# Metabolites detected in serum of healthy, H22 ascites hepatoma and EP-GA hydrogel-treated mice

Serum was collected from healthy mice, from mice carrying the H22 mouse hepatocellular carcinoma as an ascites model, and from such mice treated with EP-GA. EP-GA is a carrier-free hydrogel that self-assembles from an extract of the traditional medicinal plant Euphorbia pekinensis and glycyrrhizic acid, the sweet saponin of licorice root. Metabolites were identified with a targeted LC-MS/MS panel, and the list combines all three groups.

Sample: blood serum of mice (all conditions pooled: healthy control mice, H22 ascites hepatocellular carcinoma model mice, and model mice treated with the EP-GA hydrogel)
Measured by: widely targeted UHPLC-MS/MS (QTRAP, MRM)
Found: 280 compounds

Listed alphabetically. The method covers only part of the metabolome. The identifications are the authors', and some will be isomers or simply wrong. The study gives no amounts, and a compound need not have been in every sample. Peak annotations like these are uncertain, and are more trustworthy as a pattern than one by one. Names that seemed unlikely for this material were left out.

1-Methyladenosine; 1-Methylguanine; 1-Methylhistidine; 1-Methylinosine; 11,12-DiHETrE; 11-Dehydrocorticosterone; 12,13-DiHOME; 12,13-EpOME; 12-HEPE.
12-HETE; 12-HHTrE; 12-Ketolithocholic acid; 13-HDoHE; 13-HODE; 13-HOTrE; 14-HDHA; 15-HEPE; 15-HETE.
15-HETrE; 17,18-DiHETE; 17-HDoHE; 18-HEPE; 18beta-Glycyrrhetinic acid; 19(20)-EpDPE; 19,20-DiHDPA; 2'-Deoxyinosine; 2-Aminoadipic acid.
2-Aminobutyric acid; 2-Hydroxy-3-methylbutyric acid; 2-Hydroxybutyric acid; 2-Hydroxyglutaric acid; 2-Hydroxyisobutyric acid; 2-Hydroxyisocaproic acid; 2-Methylbutyrylglycine; 2-Oxoglutaric acid; 20-HETE.
3,4-Dihydroxyphenylacetic acid; 3-(3-Hydroxyphenyl)propanoic acid; 3-Hydroxy-3-methylglutaric acid; 3-Hydroxyanthranilic acid; 3-Hydroxybutyric acid; 3-Hydroxyhippuric acid; 3-Hydroxyisovaleric acid; 3-Hydroxyphenylacetic acid; 3-Methoxy-4-hydroxyphenylglycol sulfate.
3-Methylhistidine; 3-Ureidopropionic acid; 4-Acetamidobutanoic acid; 4-Guanidinobutanoic acid; 4-Hydroxybenzoic acid; 4-Hydroxyphenylacetic acid; 4-Pyridoxic acid; 5'-Methylthioadenosine; 5-Aminopentanoic acid.
5-HETE; 5-Hydroxylysine; 5-Methylcytidine; 5-Methyluridine; 7-Ketolithocholic acid; 7-Methylguanine; 7-Methylguanosine; 9,10-DiHOME; 9,10-EpOME.
9-HODE; 9-OxoODE; Acetylglycine; Adenine; Adenosine; Alanine; Allantoin; alpha-Muricholic acid; Anserine.
Anthranilic acid; Arachidic acid; Arachidonic acid; Arginine; Ascorbic acid; Asparagine; Aspartic acid; Benzoic acid; beta-Muricholic acid.
Betaine; Biopterin; Biotin; Butyrylglycine; CAR 10:0; CAR 10:1; CAR 12:0; CAR 12:1; CAR 14:0.
CAR 14:1; CAR 14:2; CAR 16:0; CAR 16:1; CAR 18:0; CAR 18:1; CAR 18:2; CAR 20:4; CAR 2:0.
CAR 3:0; CAR 4:0; CAR 4:0;OH; CAR 5:0; CAR 6:0; CAR 8:0; Carnitine; Chenodeoxycholic acid; Cholic acid.
Choline; Citric acid; Citrulline; Corticosterone; Creatine; Cysteine; Cystine; Cytidine; Deoxycholic acid.
Deoxyuridine; Desaminotyrosine; Dihydrouracil; Dihydrouridine; Dimethylarginine; Dimethylglycine; Docosahexaenoic acid; Equol; Ergothioneine.
Ethylmalonic acid; FA 16:1; FA 18:3; FA 20:2; FA 20:5; FA 22:4; FA 22:5; GABA; Gluconic acid.
Glucuronic acid; Glutamic acid; Glutamine; Glutaric acid; Glutathione disulfide; Glycerophosphocholine; Glycine; Guanidoacetic acid; Guanine.
Guanosine; Hexanoylglycine; Hippuric acid; Histidine; Homocysteine; Homovanillic acid; Hydrocinnamic acid; Hydroxyphenyllactic acid; Hyodeoxycholic acid.
Hypoxanthine; Imidazoleacetic acid; Imidazolepropionic acid; Indole; Indole-3-acetic acid; Indole-3-carboxaldehyde; Indole-3-propionic acid; Indoxyl sulfate; Inosine.
Isocitric acid; Isoleucine; Isovalerylglycine; Ketoleucine; Kynurenic acid; Kynurenine; Lactic acid; Lauric acid; Leucine.
Lithocholic acid; LPA 16:0; LPA 18:1; LPA 18:2; LPA 20:4; LPA 22:6; LPC 14:0; LPC 15:0; LPC 16:0.
LPC 16:1; LPC 17:0; LPC 18:0; LPC 18:1; LPC 18:2; LPC 18:3; LPC 20:3; LPC 20:4; LPC 20:5.
LPC 22:5; LPC 22:6; LPC O-16:0; LPC O-18:0; LPE 16:0; LPE 18:1; LPE 18:2; LPE 20:4; LPE 22:6.
LPE P-16:0; Lysine; Mannose; Methionine; Methylmalonic acid; MG 16:0; MG 18:1; Murideoxycholic acid; myo-Inositol.
N-Acetylalanine; N-Acetylarginine; N-Acetylaspartic acid; N-Acetylglucosamine; N-Acetylglutamic acid; N-Acetylhistidine; N-Acetylneuraminic acid; N-Acetylornithine; N-Acetylputrescine.
N-Acetyltyrosine; N1-Acetylspermidine; N1-Methyl-2-pyridone-5-carboxamide; N1-Methyl-4-pyridone-3-carboxamide; N2,N2-Dimethylguanosine; N4-Acetylcytidine; N6,N6,N6-Trimethyllysine; N6-Acetyllysine; N6-Methyladenosine.
Nicotinamide; Nicotinic acid; Nicotinuric acid; Oleoyl ethanolamide; Ornithine; Orotic acid; p-Cresol glucuronide; Palmitic acid; Pantothenic acid.
Phenylacetic acid; Phenylacetylglycine; Phenylalanine; Phenyllactic acid; Phosphocholine; Phosphoethanolamine; Picolinic acid; Piperidine acid; Pro-Hyp.
Propionylglycine; Putrescine; Pyridoxal; Pyroglutamic acid; Pyruvic acid; Quinolinic acid; Riboflavin; S-Adenosylhomocysteine; S1P 18:1;O2.
Saccharopine; Sarcosine; SDMA; Serine; Serotonin; SPB 18:0;O2; SPB 18:1;O2; Stachydrine; Succinic acid.
Taurine; Tauro-beta-muricholic acid; Taurochenodeoxycholic acid; Taurocholic acid; Thiamine; Threonine; Thymidine; Trigonelline; Tryptophan.
Tyrosine; Uracil; Urea; Uric acid; Uridine; Valine; Vanylglycol; Xanthine; Xanthosine.
Xanthurenic acid.

The list includes the mouse-specific muricholic bile acids and taurine-conjugated bile acids, along with a broad series of acylcarnitines, lysophospholipids and fatty-acid-derived oxylipins. 18beta-Glycyrrhetinic acid is the aglycone of glycyrrhizic acid, so it most likely comes from the treatment and not from mouse metabolism. Several compounds, such as equol, trigonelline and stachydrine, are plant or gut-microbial products that most likely come from the diet.